## TG 52:2

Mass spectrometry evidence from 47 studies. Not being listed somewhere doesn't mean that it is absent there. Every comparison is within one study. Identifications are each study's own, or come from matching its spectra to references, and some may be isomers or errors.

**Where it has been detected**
* blood plasma (Homo sapiens) | 5 studies
* liver (Mus musculus) | 2 studies
* whole body (Anopheles coluzzii with Plasmodium falciparum) | 1 study
* seedling (Arabidopsis thaliana) | 1 study
* young adult (Caenorhabditis elegans) | 1 study
* cultured cells (Chaetoceros tenuissimus) | 1 study
* seed (Chenopodium album) | 1 study
* seed (Chenopodium formosanum) | 1 study
* seed (Chenopodium quinoa) | 1 study
* head (Drosophila melanogaster) | 1 study
* blood plasma (Gadus morhua) | 1 study
* cultured cells (Gephyrocapsa oceanica) | 1 study
* Huh7 cells (Homo sapiens) | 1 study
* HEK293T cells (Homo sapiens) | 1 study
* skeletal muscle (Homo sapiens) | 1 study
* heart left ventricle (Homo sapiens) | 1 study
* breast cancer cell lines (Homo sapiens) | 1 study
* neuroblastoma PDX-derived organoid cells (Homo sapiens) | 1 study
* urine (Homo sapiens) | 1 study
* breast milk (Homo sapiens) | 1 study
* SH-SY5Y cells (Homo sapiens) | 1 study
* colorectal cancer organoids (Homo sapiens) | 1 study
* blood serum (Homo sapiens) | 1 study
* THP-1 macrophages (Homo sapiens) | 1 study
* esophageal squamous cell carcinoma cells (Homo sapiens) | 1 study
* OVCAR-8 cells (Homo sapiens) | 1 study
* monocyte-derived macrophages (Homo sapiens with Mycobacterium tuberculosis) | 1 study
* embryonic fibroblasts (Mus musculus) | 1 study
* gastrocnemius muscle (Mus musculus) | 1 study
* C2C12 cells (Mus musculus) | 1 study
* heart (Mus musculus) | 1 study
* inner ear (Mus musculus) | 1 study
* blood plasma (Mus musculus) | 1 study
* brown adipose tissue (Mus musculus) | 1 study
* bone marrow-derived megakaryocytes (Mus musculus) | 1 study
* alveolar macrophages (Mus musculus) | 1 study
* ovary (Mytilus edulis) | 1 study
* testis (Mytilus edulis) | 1 study
* liver (Rattus norvegicus) | 1 study
* cultured cells (Saccharomyces cerevisiae) | 1 study
* cultured cells (Schizosaccharomyces pombe) | 1 study
* leaf (Solanum lycopersicum) | 1 study
* fruit pericarp (Solanum lycopersicum) | 1 study
* ocean water column (microbial community) | 1 study

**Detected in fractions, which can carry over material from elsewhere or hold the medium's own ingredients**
* liver, microsomes (Gadus morhua) | 1 study
* Huh7 cells, Golgi apparatus (Homo sapiens) | 1 study
* skin surface, fingerprint residue (Homo sapiens) | 1 study
* blood plasma, very-low-density lipoproteins (Homo sapiens) | 1 study
* brain, synaptic junctions (Mus musculus) | 1 study

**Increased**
* ob/ob vs wild type, both on chow diet — blood plasma of male C57BL/6J background mice — 3.6× (n=7)
* ob/ob vs wild type, both on high-fat diet — blood plasma of male C57BL/6J background mice — 2.8× (n=9)
* day 3 vs day 1 of megakaryocyte differentiation — megakaryocytes differentiated in culture with thrombopoietin from bone marrow cells of C57BL/6J mice — 4.1× (n=3)
* day 7 vs day 1 of megakaryocyte differentiation — megakaryocytes differentiated in culture with thrombopoietin from bone marrow cells of C57BL/6J mice — 8.3× (n=3)
* day 7 thrombopoietin culture vs freshly isolated day 0 — megakaryocytes from bone marrow of C57BL/6J mice — 5.9× (n=3)

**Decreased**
* high-fat diet vs chow, wild type — blood plasma of male C57BL/6J background mice — 2.8× (n=9)
* high-fat diet vs chow, ob/ob — blood plasma of male C57BL/6J background mice — 3.5× (n=7)
* A769662 (8 h) vs DMSO — SV40 large T-immortalized mouse embryonic fibroblasts — 2.6× (n=3)
* TOFA (8 h) vs DMSO — SV40 large T-immortalized mouse embryonic fibroblasts — 1.8× (n=3)
* TOFA plus erastin vs erastin alone (8 h) — SV40 large T-immortalized mouse embryonic fibroblasts — 2.7× (n=3)

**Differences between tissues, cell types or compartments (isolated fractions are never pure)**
* ovary vs testis — Mytilus edulis — 4.5× higher (n=43)